Title: PC O-42:4

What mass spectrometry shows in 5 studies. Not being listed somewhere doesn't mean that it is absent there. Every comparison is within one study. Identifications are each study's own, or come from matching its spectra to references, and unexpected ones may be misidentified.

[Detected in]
- blood serum (Homo sapiens) — 1 study
- blood plasma (Macaca fascicularis with Plasmodium knowlesi) — 1 study
- bone marrow plasma (Macaca fascicularis with Plasmodium knowlesi) — 1 study
- blood plasma (Macaca mulatta with Plasmodium knowlesi) — 1 study
- ovary (Mytilus edulis) — 1 study
- testis (Mytilus edulis) — 1 study
- blood plasma (Rattus norvegicus) — 1 study

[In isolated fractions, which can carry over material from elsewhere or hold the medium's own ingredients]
- bone marrow, blood plasma (Macaca mulatta with Plasmodium knowlesi) — 1 study

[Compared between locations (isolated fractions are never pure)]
- ovary vs testis, in Mytilus edulis: 2.9× higher (n=43)